## Metabolites in dandelion (Taraxacum officinale) leaves from a grassland biodiversity experiment

Dandelion leaves were harvested at peak biomass in May from plots of a long-running grassland experiment near Jena, Germany, in which plots were sown with different numbers of plant species. Frozen, freeze-dried leaves were extracted with aqueous methanol and acetate buffer. The extracts were analysed by untargeted positive-mode liquid chromatography–mass spectrometry, with compounds named from their fragmentation spectra. Plots of different species richness are pooled here.

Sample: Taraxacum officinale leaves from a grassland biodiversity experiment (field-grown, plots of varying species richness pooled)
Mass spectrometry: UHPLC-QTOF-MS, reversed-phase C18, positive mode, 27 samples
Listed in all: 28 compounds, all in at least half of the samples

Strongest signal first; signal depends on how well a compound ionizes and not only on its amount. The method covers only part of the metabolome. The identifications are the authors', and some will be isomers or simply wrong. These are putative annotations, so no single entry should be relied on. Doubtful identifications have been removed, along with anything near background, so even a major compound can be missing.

4,5-Dicaffeoylquinic acid
LPC 16:0
Glutamic acid
LPE 18:2
LPC 18:3
Quinic acid
Oleanolic acid
LPE 18:3
LPE 16:0
Quercetin 3-O-malonylglucoside
13-HOTrE
Quercitrin
Roseoside
Aspartic acid
Luteolin 7-glucoside
Adenine
Pantothenic acid
Tyrosine
Glutamine
3-O-Feruloylquinic acid
Phenylacetic acid
MGMG 18:2
LPE 18:0
Pyridoxine
LPE 18:1
Sinapoyl glucoside
gamma-Glu-Val
Ile-Pro

A dicaffeoylquinic acid is the leading named compound, with quinic acid also high; caffeoyl esters of this kind are well known in dandelion. The positions of the caffeoyl groups cannot be pinned down reliably by mass spectrometry. Flavonol glycosides (a quercetin malonylglucoside, quercitrin) and the triterpenoid oleanolic acid are also prominent.